== Targeted metabolite panel in urine of human newborns with perinatal asphyxia during the first days after birth ==

Urine was collected from newborns who had suffered perinatal asphyxia, an interruption of oxygen supply around the time of birth, at several time points between about 7 and 100 hours after delivery. Before analysis each sample was diluted to a common creatinine concentration to offset differences in urine concentration. A targeted panel of several hundred small metabolites was measured by hydrophilic-interaction liquid chromatography with tandem mass spectrometry in multiple-reaction-monitoring mode.

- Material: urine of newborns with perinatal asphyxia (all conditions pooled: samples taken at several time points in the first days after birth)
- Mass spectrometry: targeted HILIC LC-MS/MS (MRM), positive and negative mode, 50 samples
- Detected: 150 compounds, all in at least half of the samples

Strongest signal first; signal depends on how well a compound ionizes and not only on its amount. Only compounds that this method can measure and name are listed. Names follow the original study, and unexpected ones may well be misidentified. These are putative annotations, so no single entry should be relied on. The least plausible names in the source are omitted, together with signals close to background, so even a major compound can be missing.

Threonic acid; Creatine or 5-Aminolevulinic acid; Histidine; Choline; Lysine; Nicotinamide; CAR 5:0; Pseudouridine; Riboflavin; 3-Methylhistidine; Proline; Taurine; CAR 2:0; Dimethylglycine; 4-Pyridoxic acid; Leucine or trans-4-Hydroxyproline; 5'-Methylthioadenosine; CAR 8:0; CAR 4:0; Phenylalanine; Glutamine; Citric acid; 3-Methoxytyramine; 7-Methylguanine; N-Acetylputrescine.
Alanine; Hypoxanthine; Carnitine; Cystine; Uracil; Valine; Arabitol; Serine; Glucose; cis-Aconitic acid; CAR 8:1; Adenosine; Spermine; Threonine; Lactose; CAR 5:1; CAR 9:0; myo-Inositol; Mannitol; N-Acetylglucosamine; Carnosine; Hippuric acid; Cytosine; Homoarginine; Tyrosine.
Trigonelline; Guanidoacetic acid; CAR 3:0; Kynurenic acid; Tryptophan; N-Acetylgalactosamine; N-Methylhistamine; Cystathionine; CAR 4:0;DC or CAR 5:0;O; 2-Hydroxyglutaric acid; Malic acid; CAR 8:0;O or CAR 7:0;DC; Xanthine; Ornithine; CAR 6:0; S-Adenosylmethionine; Glycine; Pyridoxine; CAR 10:0; CAR 10:1; Lactic acid; Succinic acid; Glutamic acid; Thiamine; Indoxyl sulfate.
2-Oxoglutaric acid; Pantothenic acid; Ribose; Glutaric acid; Guanosine; Suberic acid; Xylulose; Inosine; Fucose; Adenine; Cytidine; 4-Hydroxybenzaldehyde; Methionine; Asparagine; CAR 12:0; CAR 6:0;O or CAR 5:0;DC; 3-Aminoisobutyric acid; Glucuronic acid; N-Acetylaspartic acid; Xanthurenic acid; Kynurenine; CAR 12:1; CAR 3:0;DC; N-Acetylserotonin; Deoxyinosine.
Dimethylarginine; Vanillylmandelic acid; Porphobilinogen; Homocarnosine; 2-Aminoadipic acid; N-Acetylalanine: detected in 39 of 50; Allantoin; Isovalerylglycine; N-Acetylglutamic acid; S-Adenosylhomocysteine; 2-Hydroxy-3-methylbutyric acid; 1-Methylxanthine; Orotic acid; Tartaric acid; Glucose 6-phosphate; CAR 16:0; CAR 14:0; Xanthosine; Cysteine; CAR 16:0;O; Homocysteine: detected in 48 of 50; Tiglylglycine; Citrulline; Homovanillic acid; Glucosamine.
CAR 16:1; 3-Ureidopropionic acid; Arginine; CAR 16:1;O; Gly-Phe; Uridine; N-Acetylneuraminic acid; CAR 14:2;O; Indole-3-propionic acid; 2-Hydroxyisobutyric acid; 2-Furoylglycine; Isobutyrylglycine; Hydrocinnamic acid; Succinyladenosine; Deoxyguanosine; 5-Hydroxyindoleacetic acid; Aspartic acid; Leu-Leu: detected in 49 of 50; Glucose 1-phosphate; Phosphoethanolamine; Maltotriose; N-Acetylmethionine; CMP; Gly-Leu: detected in 49 of 50; Hexanoylglycine or Propionylglycine: detected in 49 of 50.

Short- and medium-chain acylcarnitines are prominent, with CAR 5:0, acetylcarnitine (CAR 2:0), CAR 8:0 and CAR 4:0 all near the top alongside amino acids such as histidine, lysine and proline. Modified nucleosides and amino acids like pseudouridine and 3-methylhistidine also rank highly. Each compound in a targeted panel has its own instrument response, so ranks based on signal reflect detectability as well as amount. The samples pool up to five time points per newborn, so they are repeated measurements from fewer individuals than there are samples.